== Ergosterol ==

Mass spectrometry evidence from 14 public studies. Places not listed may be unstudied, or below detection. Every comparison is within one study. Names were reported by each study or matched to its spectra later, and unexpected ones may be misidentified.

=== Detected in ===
• feces (Homo sapiens)	2 studies
• agricultural soil (microbial community)	2 studies
• mycelium (Acrophialophora levis)	1 study
• mycelium (Aspergillus fumigatus)	1 study
• conidia (Aspergillus nidulans)	1 study
• whole body (Drosophila melanogaster)	1 study
• head (Drosophila melanogaster)	1 study
• feces (Felis catus)	1 study
• cecal contents (Mus musculus)	1 study
• feces (Mus musculus)	1 study
• cultured cells (Saccharomyces cerevisiae)	1 study
• soil (microbial community)	1 study